Polar metabolites of Pseudomonas putida DOT-T1E wild-type cells growing in LB without toluene

Pseudomonas putida DOT-T1E is a soil bacterium that tolerates high levels of toluene and other organic solvents, largely by pumping them out through efflux pumps such as TtgABC and TtgGHI. These wild-type cells were grown in rich LB broth without solvent and sampled in mid-log phase, just before the point when toluene would be added in the exposure experiments. Metabolism was quenched in cold methanol, and the polar metabolites were extracted, chemically derivatised and measured by gas chromatography–mass spectrometry.

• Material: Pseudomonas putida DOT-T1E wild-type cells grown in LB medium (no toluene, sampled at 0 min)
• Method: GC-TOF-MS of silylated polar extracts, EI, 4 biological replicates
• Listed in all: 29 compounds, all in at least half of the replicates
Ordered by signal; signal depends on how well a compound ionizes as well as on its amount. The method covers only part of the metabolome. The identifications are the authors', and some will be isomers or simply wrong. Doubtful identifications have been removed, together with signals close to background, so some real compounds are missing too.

Phosphate; Trehalose; Pyroglutamic acid; Lysine; Leucine; Phenylalanine; Threonine; Valine; Palmitic acid; Alanine; Stearic acid; Glycine; Methionine; Tyrosine; Glutamine; Adenosine; Isoleucine; Ornithine; Glycerol; Tryptophan; Aspartic acid; Citric acid; Serine; Uracil; Gluconic acid; Adenine; Lauric acid; GABA; Proline.

Phosphate, the disaccharide trehalose and a broad set of amino acids rank highest. Trehalose is a compatible solute that bacteria accumulate against stress. Pyroglutamic acid readily forms from glutamine and glutamate during derivatisation, so part of its signal may reflect those amino acids.